== 6,7-Diketolithocholic acid ==

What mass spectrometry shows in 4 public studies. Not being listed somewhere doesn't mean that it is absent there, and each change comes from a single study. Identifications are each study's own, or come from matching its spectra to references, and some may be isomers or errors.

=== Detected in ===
• cecal contents (Mus musculus)	2 studies
• feces (Mus musculus)	1 study
• liver (Mus musculus)	1 study
• ileal contents (Rattus norvegicus)	1 study

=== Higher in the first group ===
• cecal contents of male ICR mice; Guanxinning tablet (600 mg/kg/d, 6 weeks) vs vehicle, both on a high-fat diet: 2.8x (n=6)